Anthocyanins in juice from control Isabel Precoce grapes (Vitis labrusca) grown in southeastern Brazil

This juice came from Isabel Precoce grapes (Vitis labrusca) grown at high altitude in Caldas, southeastern Brazil. The juice was made with a steam juicer and hot-bottled. The vines served as water-sprayed controls in a study of whether pre-harvest methyl jasmonate, a jasmonate hormone that triggers defence and phenolic pathways, raises polyphenol levels in the fruit.

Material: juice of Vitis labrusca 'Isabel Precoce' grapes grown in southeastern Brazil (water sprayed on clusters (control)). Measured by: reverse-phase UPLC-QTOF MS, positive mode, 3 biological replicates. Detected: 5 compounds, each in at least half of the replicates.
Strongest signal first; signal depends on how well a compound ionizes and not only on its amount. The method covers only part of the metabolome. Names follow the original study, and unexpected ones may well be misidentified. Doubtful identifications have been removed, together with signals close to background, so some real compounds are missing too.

- Malvidin 3-glucoside
- Peonidin 3-glucoside
- Petunidin 3-glucoside
- Delphinidin 3-glucoside
- Cyanidin 3-glucoside

Malvidin 3-glucoside gives most of the anthocyanin signal, followed by peonidin 3-glucoside, so methylated anthocyanins predominate.